== Huang Suan fermented rapeseed pods and Allium chrysanthum: metabolites at day 20 versus day 0 of fermentation ==

Huang Suan is made by packing young rapeseed (Brassica napus) pods with Allium chrysanthum, adding baijiu, and letting the mix ferment spontaneously at 20 °C, during which lactic acid bacteria come to dominate and acidify it. Fermentation releases flavonoid aglycones from glycosides and reshapes free amino acids and peptides. This page compares material after twenty days, the last time point, with the freshly prepared mix.

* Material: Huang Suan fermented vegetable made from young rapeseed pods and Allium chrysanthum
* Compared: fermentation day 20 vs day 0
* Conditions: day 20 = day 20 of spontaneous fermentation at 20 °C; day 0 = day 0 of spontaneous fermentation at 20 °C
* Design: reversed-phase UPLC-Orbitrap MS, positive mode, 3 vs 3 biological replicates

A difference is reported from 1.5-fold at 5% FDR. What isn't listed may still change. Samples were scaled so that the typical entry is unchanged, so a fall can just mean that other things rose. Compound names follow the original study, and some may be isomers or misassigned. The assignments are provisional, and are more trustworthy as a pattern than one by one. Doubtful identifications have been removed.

Of 110 compounds compared, 36 were higher and 26 lower in “day 20” than in “day 0”.

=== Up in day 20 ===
metabolite,fold_change
Tyramine,53x
Val-Pro,26x
Trp-Ser,10x
Ile-Gln,7.7x
Ile-Pro,6.6x
Met-Trp,6.3x
Citrulline,6x
Lys-Trp,5.2x
Tyr-Gly,5.2x
Phenethylamine,4.7x
Trp-Thr,4.5x
Ser-Pro,4.4x
Tyr-Thr,4.3x
Kynurenine,4.1x
Ile-Asp,3.9x
Trp-Tyr,3.6x
Methionine,3.6x
Trp-Pro,3.4x
Ile-Val,3.2x
Ile-Thr,3x
Leu-Trp,3x
Ile-Arg,2.8x
Ile-Ala,2.5x
Ornithine,2.4x
Trp-Phe,2.3x
Trp-Ala,2.1x
Trp-Leu,2x
Tyr-Phe,1.8x
Lys-Ser,1.7x
Serine,1.7x
Gly-Leu,1.7x
Agmatine,1.7x
Val-Val,1.6x
Ile-Asn,1.6x
Thr-Trp,1.5x
Val-Met,1.5x

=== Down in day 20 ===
compound,fold_change
Guanosine,250x
Adenosine,52x
Cytidine,35x
Astragalin,32x
Sucrose,28x
Tyrosine,26x
5'-Methylthioadenosine,17x
Kaempferol 3-sophoroside,15x
Glutamine,15x
Kaempferol 3-glucosyl-(1->2)-gentiobioside,10x
Sulforaphane,9.2x
Adenine,5.7x
LPC 18:3,5.6x
Glu-Ile,5.4x
Glu-Leu,5.1x
Ser-Ile,4.5x
Guanine,4.2x
LPC 18:1,3.3x
LPC 18:2,3x
Ser-Phe,2.5x
Betaine,2.3x
Ser-Val,1.9x
Gln-Leu,1.9x
Choline,1.9x
Lys-Ile,1.9x
Gln-Val,1.7x

Guanosine, adenosine and cytidine show the largest drops, together with sucrose, tyrosine, glutamine and the kaempferol glycosides astragalin and kaempferol 3-sophoroside. Tyramine, phenethylamine, citrulline and ornithine rise, products commonly formed by lactic acid bacteria from amino acids. Identifications are putative, and the order of residues in the dipeptides is uncertain.